== Lipid mediators in bronchoalveolar lavage fluid of C57BL/6 mice 6 days after influenza A PR8 infection versus mock ==

C57BL/6 mice received 280 plaque-forming units of influenza A/Puerto Rico/8/34 (H1N1) intranasally, and bronchoalveolar lavage fluid was collected on day 6, near the height of the inflammatory response to this virulent strain. Controls were PBS mock-infected mice lavaged at day 11. A targeted panel of oxylipins derived from arachidonic, linoleic, EPA and DHA fatty acids was quantified.

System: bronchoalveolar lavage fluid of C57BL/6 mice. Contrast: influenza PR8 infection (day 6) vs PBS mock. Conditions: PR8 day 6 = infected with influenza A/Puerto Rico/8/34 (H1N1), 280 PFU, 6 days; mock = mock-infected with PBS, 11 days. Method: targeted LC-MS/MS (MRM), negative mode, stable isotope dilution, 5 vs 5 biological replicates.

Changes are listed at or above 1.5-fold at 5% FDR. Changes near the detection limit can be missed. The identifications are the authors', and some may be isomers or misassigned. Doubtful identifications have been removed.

Of 63 compounds compared, 54 were higher and 2 lower in “PR8 day 6” than in “mock”.

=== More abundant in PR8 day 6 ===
{"compound": "17(18)-EpETE", "fold": "36x", "consistent replicates": "5/5"}
{"compound": "18-HETE", "fold": "31x", "consistent replicates": "5/5"}
{"compound": "11-HDoHE", "fold": "26x", "consistent replicates": "5/5"}
{"compound": "Adrenic acid", "fold": "23x", "consistent replicates": "5/5"}
{"compound": "LTE4", "fold": "21x", "consistent replicates": "5/5"}
{"compound": "19(20)-EpDPE", "fold": "16x", "consistent replicates": "5/5"}
{"compound": "18-HEPE", "fold": "15x", "consistent replicates": "5/5"}
{"compound": "5,6-DHET", "fold": "13x", "consistent replicates": "5/5"}
{"compound": "8-HDoHE", "fold": "13x", "consistent replicates": "5/5"}
{"compound": "5-HEPE", "fold": "13x", "consistent replicates": "5/5"}
{"compound": "5-HETE", "fold": "12x", "consistent replicates": "5/5"}
{"compound": "16(17)-EpDPE", "fold": "12x", "consistent replicates": "5/5"}
{"compound": "20-HDoHE", "fold": "12x", "consistent replicates": "5/5"}
{"compound": "4-HDoHE", "fold": "11x", "consistent replicates": "5/5"}
{"compound": "11-HETE", "fold": "9.1x", "consistent replicates": "5/5"}
{"compound": "9,10-EpOME", "fold": "9x", "consistent replicates": "5/5"}
{"compound": "19,20-DiHDPA", "fold": "8.4x", "consistent replicates": "5/5"}
{"compound": "15-HETE", "fold": "8.1x", "consistent replicates": "5/5"}
{"compound": "14,15-EET", "fold": "8x", "consistent replicates": "5/5"}
{"compound": "8,9-EET", "fold": "7.6x", "consistent replicates": "5/5"}
{"compound": "16-HDoHE", "fold": "7.6x", "consistent replicates": "5/5"}
{"compound": "Prostaglandin J2", "fold": "7.4x", "consistent replicates": "5/5"}
{"compound": "7-HDoHE", "fold": "7.3x", "consistent replicates": "5/5"}
{"compound": "5-oxoETE", "fold": "7.1x", "consistent replicates": "5/5"}
{"compound": "10-HDoHE", "fold": "6.8x", "consistent replicates": "5/5"}
{"compound": "13-HDoHE", "fold": "6.8x", "consistent replicates": "5/5"}
{"compound": "13,14-Dihydro-15-keto-PGE2", "fold": "6.8x", "consistent replicates": "5/5"}
{"compound": "11,12-EET", "fold": "6.8x", "consistent replicates": "5/5"}
{"compound": "9-HODE", "fold": "6.7x", "consistent replicates": "5/5"}
{"compound": "15-HETrE", "fold": "6.4x", "consistent replicates": "5/5"}
{"compound": "6-keto-Prostaglandin F1alpha", "fold": "5.8x", "consistent replicates": "5/5"}
{"compound": "Arachidonic acid", "fold": "5.5x", "consistent replicates": "5/5"}
{"compound": "12-HHTrE", "fold": "5.3x", "consistent replicates": "5/5"}
{"compound": "12,13-EpOME", "fold": "5.2x", "consistent replicates": "5/5"}
{"compound": "13-HODE", "fold": "5.1x", "consistent replicates": "5/5"}
{"compound": "8-HETE", "fold": "4.9x", "consistent replicates": "5/5"}
{"compound": "9,10-DiHOME", "fold": "4.6x", "consistent replicates": "5/5"}
{"compound": "12-HETE", "fold": "4.6x", "consistent replicates": "5/5"}
{"compound": "8,9-DiHETrE", "fold": "4.4x", "consistent replicates": "5/5"}
{"compound": "11,12-DiHETrE", "fold": "4.3x", "consistent replicates": "5/5"}
{"compound": "12,13-DiHOME", "fold": "4.3x", "consistent replicates": "5/5"}
{"compound": "PGD2", "fold": "4.1x", "consistent replicates": "5/5"}
{"compound": "13-OxoODE", "fold": "4.1x", "consistent replicates": "5/5"}
{"compound": "12-HEPE", "fold": "3.8x", "consistent replicates": "5/5"}
{"compound": "17-HDoHE", "fold": "3.5x", "consistent replicates": "5/5"}
{"compound": "13-HOTrE", "fold": "3.4x", "consistent replicates": "5/5"}
{"compound": "14-HDoHE", "fold": "3.3x", "consistent replicates": "5/5"}
{"compound": "15-HEPE", "fold": "3.1x", "consistent replicates": "5/5"}
{"compound": "9-HOTrE", "fold": "3.1x", "consistent replicates": "5/5"}
{"compound": "14,15-DiHETrE", "fold": "3x", "consistent replicates": "5/5"}
{"compound": "Prostaglandin E2", "fold": "2x", "consistent replicates": "4/5"}
{"compound": "LTB4", "fold": "1.7x", "consistent replicates": "5/5"}
{"compound": "Prostaglandin F1alpha", "fold": "1.7x", "consistent replicates": "5/5"}

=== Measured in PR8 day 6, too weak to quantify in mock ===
{"metabolite": "TXB2", "replicates detected": "5/5"}

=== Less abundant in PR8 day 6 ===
{"molecule": "19-HETE", "fold": "2.1x", "consistent replicates": "5/5"}
{"molecule": "20-Hydroxy-LTB4", "fold": "1.6x", "consistent replicates": "5/5"}

Most mediators in the panel rise, led by the EPA epoxide 17(18)-EpETE, 18-HETE, 11-HDoHE, adrenic acid and LTE4. Hydroxy-DHA isomers at many positions rise together, a pattern that includes products of non-enzymatic oxidation as well as lipoxygenase action. 19-HETE and 20-hydroxy-LTB4 fall.